== Metabolite differences between blue and brown forewings of the spotted lanternfly Lycorma delicatula (positive-ion LC-MS) ==

The forewings of the spotted lanternfly occur in a brown and a blue form. Wings of each form were cut from adult insects collected around Beijing. Each sample pooled about 100 mg of forewings from many insects and was extracted in cold 80% methanol. The extracts were compared by untargeted reverse-phase LC-MS/MS in positive-ion mode.

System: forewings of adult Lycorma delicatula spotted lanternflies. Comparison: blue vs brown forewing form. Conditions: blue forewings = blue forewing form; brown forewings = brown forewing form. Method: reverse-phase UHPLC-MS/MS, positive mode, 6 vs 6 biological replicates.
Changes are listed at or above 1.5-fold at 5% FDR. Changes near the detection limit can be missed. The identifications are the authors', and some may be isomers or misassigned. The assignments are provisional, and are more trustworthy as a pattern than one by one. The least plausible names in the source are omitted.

Of 93 compounds tested, 6 were higher and 2 lower in “blue forewings” than in “brown forewings”.

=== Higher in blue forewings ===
2-Oxoglutaric acid [3.4-fold]
gamma-Glu-Cys [2.2-fold]
Glucose 1-phosphate [2.1-fold]
Phe-Gln [1.8-fold]
DOPA [1.7-fold]
Fructose 6-phosphate [1.5-fold]

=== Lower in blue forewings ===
LPE 16:0 [1.7-fold]
Glutathione [1.5-fold]

In blue wings 2-oxoglutaric acid, two sugar phosphates (glucose 1-phosphate and fructose 6-phosphate) and DOPA are higher, while glutathione and LPE 16:0 are lower. gamma-Glu-Cys, the precursor of glutathione, rises while glutathione itself falls.